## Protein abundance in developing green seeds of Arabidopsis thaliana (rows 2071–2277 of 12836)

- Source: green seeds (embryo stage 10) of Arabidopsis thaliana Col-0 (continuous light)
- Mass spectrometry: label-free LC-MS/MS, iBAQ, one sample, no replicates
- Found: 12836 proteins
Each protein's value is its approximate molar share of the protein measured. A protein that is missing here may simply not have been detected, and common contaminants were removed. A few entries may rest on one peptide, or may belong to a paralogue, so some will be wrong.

- At1g22410 – Phospho-2-dehydro-3-deoxyheptonate aldolase; 64 ppm
- RBP47B – Polyadenylate-binding protein RBP47B; 64 ppm
- AARE – Acylamino-acid-releasing enzyme; 64 ppm
- CAR7 – Protein C2-DOMAIN ABA-RELATED 7; 64 ppm
- BGAL9 – Beta-galactosidase 9; 64 ppm
- GAMT1 – Gibberellic acid methyltransferase 1; 64 ppm
- BETAA-AD – Beta-adaptin-like protein A; 64 ppm
- CIA1 – Protein CIA1; 64 ppm
- At2g21260 – NAD(P)-linked oxidoreductase superfamily protein; 64 ppm
- OS9 – Protein OS-9 homolog; 64 ppm
- PORB – Protochlorophyllide reductase B, chloroplastic; 64 ppm
- LHCB2.2 – Chlorophyll a-b binding protein 2.2, chloroplastic; 64 ppm
- CPA – N-carbamoylputrescine amidase; 64 ppm
- TOC33 – Translocase of chloroplast 33, chloroplastic; 64 ppm
- NFYC2 – Nuclear transcription factor Y subunit C-2; 64 ppm
- LPAT2 – 1-acyl-sn-glycerol-3-phosphate acyltransferase 2; 64 ppm
- HGL1; 63 ppm
- SYT5 – Synaptotagmin-5; 63 ppm
- CURT1B – Protein CURVATURE THYLAKOID 1B, chloroplastic; 63 ppm
- SDP6 – Glycerol-3-phosphate dehydrogenase SDP6, mitochondrial; 63 ppm
- CP33 – RNA-binding protein CP33, chloroplastic; 63 ppm
- P5CSB – Delta-1-pyrroline-5-carboxylate synthase B; 63 ppm
- At1g29470 – Probable methyltransferase PMT24; 63 ppm
- At3g61260 – Uncharacterized protein At3g61260; 63 ppm
- WHY3 – Single-stranded DNA-binding protein WHY3, chloroplastic; 63 ppm
- At1g74260 – Probable phosphoribosylformylglycinamidine synthase, chloroplastic/mitochondrial; 63 ppm
- CYP21-4 – Peptidyl-prolyl cis-trans isomerase CYP21-4; 63 ppm
- RABA2C – Ras-related protein RABA2c; 63 ppm
- FTRC – Ferredoxin-thioredoxin reductase catalytic chain, chloroplastic; 63 ppm
- SBT1.3 – Subtilisin-like protease SBT1.3; 63 ppm
- PUMY – Pseudouridine-5'-phosphate glycosidase; 63 ppm
- At1g71500 – Uncharacterized protein At1g71500; 63 ppm
- REM1.4 – Remorin 1.4; 63 ppm
- DGAT2 – Diacylglycerol O-acyltransferase 2; 63 ppm
- At4g30600 – AT4g30600/F17I23_60; 63 ppm
- S-ACP-DES3 – Stearoyl-[acyl-carrier-protein] 9-desaturase 3, chloroplastic; 63 ppm
- CLPP6 – ATP-dependent Clp protease proteolytic subunit 6, chloroplastic; 63 ppm
- TUBB1 – Tubulin beta-1 chain; 63 ppm
- YIP4B – Protein YIP4b; 63 ppm
- GDPDL3 – Glycerophosphodiester phosphodiesterase GDPDL3; 63 ppm
- At1g03120 – Late embryogenesis abundant protein 3; 62 ppm
- LOX1 – Linoleate 9S-lipoxygenase 1; 62 ppm
- At1g12064 – Transmembrane protein; 62 ppm
- At4g16180 – Uncharacterized protein; 62 ppm
- FBA4 – Fructose-bisphosphate aldolase 4, cytosolic; 62 ppm
- ATARFC1; 62 ppm
- At5g04420 – Acyl-CoA-binding domain-containing protein; 62 ppm
- PFK2 – ATP-dependent 6-phosphofructokinase 2; 62 ppm
- MIC60 – MICOS complex subunit MIC60, mitochondrial; 62 ppm
- AVPL1 – Pyrophosphate-energized membrane proton pump 2; 62 ppm
- At3g02740 – Peptidase A1 domain-containing protein; 62 ppm
- TAT – Tyrosine aminotransferase; 62 ppm
- PMRT15 – Protein arginine N-methyltransferase 1.5; 61 ppm
- GLCNAC1PUT1 – UDP-N-acetylglucosamine diphosphorylase 1; 61 ppm
- At4g32290 – (thale cress) hypothetical protein; 61 ppm
- DIR20 – Dirigent protein 20; 61 ppm
- RER2 – Protein RETICULATA-RELATED 2, chloroplastic; 61 ppm
- RBL2 – RHOMBOID-like protein 2; 61 ppm
- HIPP39 – Heavy metal-associated isoprenylated plant protein 39; 61 ppm
- QUA3 – Probable pectin methyltransferase QUA3; 61 ppm
- At1g76140 – Prolyl endopeptidase; 61 ppm
- AT5G08570; 61 ppm
- RPL35D – Large ribosomal subunit protein uL29w; 61 ppm
- At2g04900 – Transmembrane protein 256 homolog; 61 ppm
- HAG2 – Histone acetyltransferase type B catalytic subunit; 61 ppm
- At5g46070 – Uncharacterized protein At5g46070; 61 ppm
- AT5G25757; 61 ppm
- DIT2-1 – Dicarboxylate transporter 2.1, chloroplastic; 61 ppm
- ASE2 – Amidophosphoribosyltransferase 2, chloroplastic; 61 ppm
- CYSD1 – Bifunctional L-3-cyanoalanine synthase/cysteine synthase D1; 61 ppm
- PTP1 – Protein-tyrosine-phosphatase PTP1; 61 ppm
- UBA2 – Ubiquitin-activating enzyme E1 2; 60 ppm
- PAB5 – Polyadenylate-binding protein 5; 60 ppm
- At5g48960 – HAD-superfamily hydrolase, subfamily IG, 5'-nucleotidase; 60 ppm
- E2FD – E2F transcription factor-like E2FD; 60 ppm
- FER4 – Ferritin-4, chloroplastic; 60 ppm
- NCL – Sodium/calcium exchanger NCL; 60 ppm
- ALPHAC-AD – AP-2 complex subunit alpha-2; 60 ppm
- At5g66720 – Probable protein phosphatase 2C 80; 60 ppm
- At1g31730 – AP-4 complex subunit epsilon; 60 ppm
- atpE – ATP synthase epsilon chain, chloroplastic; 60 ppm
- F-ATMBP – Myrosinase-binding protein 2; 60 ppm
- PP2AA2 – Serine/threonine-protein phosphatase 2A 65 kDa regulatory subunit A beta isoform; 60 ppm
- CYP51G1 – Sterol 14-demethylase; 60 ppm
- At4g15620 – CASP-like protein 1E2; 60 ppm
- AT5G48650; 60 ppm
- PATL4 – Patellin-4; 60 ppm
- At1g20680 – Transport/golgi organization-like protein (DUF833); 60 ppm
- KEA2 – K(+) efflux antiporter 2, chloroplastic; 60 ppm
- VLN2 – Villin-2; 60 ppm
- ALY1 – THO complex subunit 4A; 60 ppm
- APS4 – ATP sulfurylase 4, chloroplastic; 60 ppm
- PMM – Phosphomannomutase; 60 ppm
- RPL36AA – Large ribosomal subunit protein eL42z/eL42y; 60 ppm
- LTPG12 – Non-specific lipid transfer protein GPI-anchored 12; 60 ppm
- RPL11 – Large ribosomal subunit protein uL11c; 60 ppm
- FKBP16-3 – Peptidyl-prolyl cis-trans isomerase FKBP16-3, chloroplastic; 60 ppm
- HPD – 4-hydroxyphenylpyruvate dioxygenase; 60 ppm
- NPF8.2 – Protein NRT1/ PTR FAMILY 8.2; 60 ppm
- PER43 – Peroxidase 43; 60 ppm
- APF1 – Aspartyl protease family protein 1; 60 ppm
- At1g72100 – Late embryogenesis abundant domain-containing protein / LEA domain-containing protein; 60 ppm
- At5g55180 – glucan endo-1,3-beta-D-glucosidase; 60 ppm
- At5g20940 – beta-glucosidase; 60 ppm
- At2g46540 – At2g46540/F11C10.23; 60 ppm
- At5g53140 – Probable protein phosphatase 2C 76; 59 ppm
- PAE7 – Pectin acetylesterase 7; 59 ppm
- MS2 – 5-methyltetrahydropteroyltriglutamate--homocysteine methyltransferase 2; 59 ppm
- PABN1 – Polyadenylate-binding protein 1; 59 ppm
- MRS2-11 – Magnesium transporter MRS2-11, chloroplastic; 59 ppm
- Mge2 – GrpE protein homolog 2, mitochondrial; 59 ppm
- SKD1 – Protein SUPPRESSOR OF K(+) TRANSPORT GROWTH DEFECT 1; 59 ppm
- RPL35 – Large ribosomal subunit protein bL35c; 59 ppm
- ERD7 – Protein EARLY-RESPONSIVE TO DEHYDRATION 7, chloroplastic; 59 ppm
- GET3A – ATPase GET3A; 59 ppm
- UGLYAH – (S)-ureidoglycine aminohydrolase; 59 ppm
- IDN2 – Protein INVOLVED IN DE NOVO 2; 59 ppm
- ERABP1 – Auxin-binding protein 1; 59 ppm
- At1g14650 – Probable splicing factor 3A subunit 1; 59 ppm
- At1g61730 – Probable transcription factor At1g61730; 59 ppm
- RH32 – DEAD-box ATP-dependent RNA helicase 32; 59 ppm
- SCPL26 – Serine carboxypeptidase-like 26; 59 ppm
- KIN2 – Stress-induced protein KIN2; 59 ppm
- ACR12 – ACT domain-containing protein ACR12; 59 ppm
- BGLU42 – Beta-glucosidase 42; 59 ppm
- ATG3 – Autophagy-related protein 3; 59 ppm
- MT-CYB – Cytochrome b; 58 ppm
- RANBP1A – Ran-binding protein 1 homolog a; 58 ppm
- At2g47970 – NPL4-like protein 2; 58 ppm
- At1g55160 – WAS/WASL-interacting family protein; 58 ppm
- At4g16800 – Probable enoyl-CoA hydratase 2, mitochondrial; 58 ppm
- At3g07090 – AT3G07090 protein; 58 ppm
- At1g19940 – Endoglucanase 2; 58 ppm
- EULS3 – Ricin B-like lectin EULS3; 58 ppm
- PECT1 – Ethanolamine-phosphate cytidylyltransferase; 58 ppm
- At1g04560 – AWPM-19-like family protein; 58 ppm
- P4H10 – Probable prolyl 4-hydroxylase 10; 58 ppm
- ALY4 – THO complex subunit 4D; 58 ppm
- At4g27585 – Band 7 domain-containing protein; 58 ppm
- APE1; 57 ppm
- CLPR4 – ATP-dependent Clp protease proteolytic subunit-related protein 4, chloroplastic; 57 ppm
- PMK – Phosphomevalonate kinase, peroxisomal; 57 ppm
- At2g33210 – Chaperonin CPN60-like 1, mitochondrial; 57 ppm
- CYP22 – Peptidyl-prolyl cis-trans isomerase CYP22; 57 ppm
- PRP8A – Pre-mRNA-processing-splicing factor 8A; 57 ppm
- At3g26440 – AT3G26440 protein; 57 ppm
- At5g53850 – Probable bifunctional methylthioribulose-1-phosphate dehydratase/enolase-phosphatase E1; 57 ppm
- BIG5 – Brefeldin A-inhibited guanine nucleotide-exchange protein 5; 57 ppm
- RABF2B – Ras-related protein RABF2b; 57 ppm
- TUBG1 – Tubulin gamma-1 chain; 57 ppm
- UBA2C – UBP1-associated protein 2C; 57 ppm
- At1g06630 – F-box/LRR-repeat protein At1g06630; 57 ppm
- At1g30880 – Uncharacterized protein; 57 ppm
- GSA1 – Glutamate-1-semialdehyde 2,1-aminomutase 1, chloroplastic; 57 ppm
- TIF3H1 – Eukaryotic translation initiation factor 3 subunit H; 57 ppm
- At1g29980 – Uncharacterized protein T1P2.9; 57 ppm
- TOM20-2 – Mitochondrial import receptor subunit TOM20-2; 57 ppm
- ABCC5 – ABC transporter C family member 5; 57 ppm
- At4g24330 – At4g24330; 57 ppm
- At3g06035 – Uncharacterized GPI-anchored protein At3g06035; 57 ppm
- TGD2 – Protein TRIGALACTOSYLDIACYLGLYCEROL 2, chloroplastic; 57 ppm
- RALF23 – Rapid alkalinization factor 23; 57 ppm
- ISPD – 2-C-methyl-D-erythritol 4-phosphate cytidylyltransferase, chloroplastic; 56 ppm
- AT5G59840; 56 ppm
- ANN2 – Annexin D2; 56 ppm
- PDIL5-1 – Protein disulfide-isomerase 5-1; 56 ppm
- UGGT – UDP-glucose:glycoprotein glucosyltransferase; 56 ppm
- At3g03920 – Putative H/ACA ribonucleoprotein complex subunit 1-like protein 1; 56 ppm
- IMPDH – Inosine-5'-monophosphate dehydrogenase 1; 56 ppm
- C/VIF1 – Cell wall / vacuolar inhibitor of fructosidase 1; 56 ppm
- At1g08370 – mRNA-decapping enzyme-like protein; 56 ppm
- LPCAT1 – Lysophospholipid acyltransferase 1; 56 ppm
- At4g21110 – AT4g21110/F7J7_50; 56 ppm
- AEE4 – Probable acyl-activating enzyme 4; 56 ppm
- ADT6 – Arogenate dehydratase/prephenate dehydratase 6, chloroplastic; 56 ppm
- At1g01170 – (thale cress) hypothetical protein; 56 ppm
- At3g05280 – Protein YIP; 56 ppm
- At1g26850 – Probable methyltransferase PMT2; 56 ppm
- At4g00090 – AT4g00090/F6N15_8; 56 ppm
- PRP19A – Pre-mRNA-processing factor 19 homolog 1; 56 ppm
- ASB2 – Anthranilate synthase beta subunit 2, chloroplastic; 56 ppm
- DHDPS2 – 4-hydroxy-tetrahydrodipicolinate synthase 2, chloroplastic; 56 ppm
- At2g16940 – At2g16940; 56 ppm
- G6PD2 – Glucose-6-phosphate 1-dehydrogenase 2, chloroplastic; 56 ppm
- At4g29870 – At4g29870; 56 ppm
- U2B'' – U2 small nuclear ribonucleoprotein B''; 56 ppm
- IPK2b – Inositol polyphosphate multikinase beta; 56 ppm
- CHLD – Magnesium-chelatase subunit ChlD, chloroplastic; 56 ppm
- SEC23D – Protein transport protein SEC23 D; 56 ppm
- QPT – Nicotinate-nucleotide pyrophosphorylase [carboxylating], chloroplastic; 56 ppm
- AHA4 – ATPase 4, plasma membrane-type; 55 ppm
- BCAT5 – Branched-chain-amino-acid aminotransferase 5, chloroplastic; 55 ppm
- At2g23090 – Uncharacterized protein At2g23090; 55 ppm
- NBP35 – Cytosolic Fe-S cluster assembly factor NBP35; 55 ppm
- RPL4 – Large ribosomal subunit protein uL4c; 55 ppm
- MTN1 – 5'-methylthioadenosine nucleosidase; 55 ppm
- At4g39680 – SAP domain-containing protein; 55 ppm
- NUP50A – Nuclear pore complex protein NUP50A; 55 ppm
- HMGB3 – High mobility group B protein 3; 55 ppm
- MCCB – Methylcrotonoyl-CoA carboxylase beta chain, mitochondrial; 55 ppm
- At4g17085 – Membrane lipoprotein; 55 ppm
- GGH2 – Gamma-glutamyl hydrolase 2; 55 ppm
- PCNA2 – Proliferating cell nuclear antigen 2; 55 ppm
- SE – Serrate RNA effector molecule; 55 ppm
- RH8 – DEAD-box ATP-dependent RNA helicase 8; 55 ppm
- GLT1 – Glutamate synthase 1 [NADH], chloroplastic; 55 ppm
- At1g04850 – UBA domain-containing protein; 55 ppm